# Eicosapentaenoylcholine

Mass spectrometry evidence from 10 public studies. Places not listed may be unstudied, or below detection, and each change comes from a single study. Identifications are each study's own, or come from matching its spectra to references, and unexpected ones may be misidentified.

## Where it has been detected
blood serum (Homo sapiens) — 5 studies
blood plasma (Homo sapiens) — 4 studies
heart (Mus musculus) — 1 study

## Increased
acute GvHD onset vs no GvHD, both after allogeneic stem cell transplant, in EDTA blood plasma of adults: 2x (n=12)
transplant recipients at acute GvHD onset vs healthy sibling donors, in EDTA blood plasma of adults: 1.8x (n=12)